# Asp-Met

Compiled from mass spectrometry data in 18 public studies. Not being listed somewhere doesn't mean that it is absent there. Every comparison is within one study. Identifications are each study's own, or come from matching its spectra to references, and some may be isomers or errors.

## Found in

* intestinal contents (Acrossocheilus fasciatus): 1 study
* whole body (Anopheles coluzzii with Plasmodium falciparum): 1 study
* polyp (Aurelia coerulea): 1 study
* polyp (Aurelia coerulea with Bacillus paramycoides): 1 study
* root (Cucurbita pepo): 1 study
* cultured cells (Hannaella zeae): 1 study
* gut contents (Mus musculus): 1 study
* colon contents (Mus musculus): 1 study
* cultured cells (Nostoc sp.): 1 study
* cultured cells (Proteus mirabilis): 1 study
* esophagus (Rattus norvegicus): 1 study
* intestinal contents (Siniperca chuatsi): 1 study
* cultured cells (Staphylococcus aureus): 1 study
* cultured cells (Streptomyces coelicolor): 1 study
* mycelium (Verticillium dahliae): 1 study

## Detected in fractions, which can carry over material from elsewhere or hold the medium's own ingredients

* cell suspension culture, soluble fraction (Arabidopsis thaliana): 1 study
* cultured cells, culture medium (Bacillus sp. HC-1): 1 study
* cultured cells, culture medium (Gordonia sp. HAEJ-1): 1 study
* cultured cells, culture medium (Leucobacter sp. HA-1 with Bacillus sp. HC-1): 1 study
* cultured cells, culture medium (Leucobacter sp. HA-1 with Gordonia sp. HAEJ-1): 1 study
* cultured cells, culture medium (Saccharomyces cerevisiae): 1 study
* cultured cells, culture medium (Saccharomyces cerevisiae with Weissella confusa): 1 study
* cultured cells, culture medium (Weissella confusa): 1 study
* synthetic bacterial community culture, culture medium (microbial community): 1 study

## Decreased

* 200 mM NaCl vs water (1 day) — roots of Cucurbita pepo cv. Xinhu 105 seedlings — 2.8-fold (n=3)